N-Oleoylglycine

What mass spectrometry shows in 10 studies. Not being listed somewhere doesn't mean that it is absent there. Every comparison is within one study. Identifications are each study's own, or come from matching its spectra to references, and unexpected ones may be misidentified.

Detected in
feces (Homo sapiens) — 2 studies
liver (Mus musculus) — 2 studies
feces (Felis catus) — 1 study
skin (Homo sapiens) — 1 study
colon (Mus musculus) — 1 study
feces (Mus musculus) — 1 study
blood plasma (Rattus norvegicus) — 1 study
blood serum (Sus scrofa) — 1 study

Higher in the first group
high-fat high-fructose diet vs basal diet (10 weeks) — blood plasma of male Sprague-Dawley rats — 2.3-fold (n=6)